## 3-Hydroxykynurenine

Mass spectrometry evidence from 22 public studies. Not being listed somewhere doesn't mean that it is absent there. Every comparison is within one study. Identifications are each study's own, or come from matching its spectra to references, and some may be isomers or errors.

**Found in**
- urine (Homo sapiens) [6 studies]
- whole organism (Bombyx mori) [1 study]
- whole larva (Bombyx mori) [1 study]
- blood serum (Bos grunniens) [1 study]
- uterus (Capra hircus) [1 study]
- carcass (Drosophila melanogaster) [1 study]
- head (Drosophila melanogaster) [1 study]
- cecal contents (Gallus gallus) [1 study]
- blood plasma (Homo sapiens) [1 study]
- cultured cells (Komagataella phaffii) [1 study]
- brain (Mus musculus) [1 study]
- feces (Mus musculus) [1 study]
- cultured cells (Saccharomyces cerevisiae) [1 study]
- midgut (Sesamia inferens) [1 study]
- heart (Sus scrofa) [1 study]
- larva (Thitarodes xiaojinensis with Ophiocordyceps sinensis) [1 study]

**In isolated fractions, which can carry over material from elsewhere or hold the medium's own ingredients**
- urine, extracellular vesicles (Homo sapiens) [1 study]

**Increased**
- human EDTA blood plasma from adults in HLA-identical sibling stem cell transplant pairs | transplant recipients without GVHD (day 90) vs healthy sibling donors | 1.9× (n=30)
- human EDTA blood plasma from adults in HLA-identical sibling stem cell transplant pairs | transplant recipients at acute GVHD onset vs healthy sibling donors | 2× (n=26)
- human urine | chronic kidney disease vs healthy | 31× (n=9)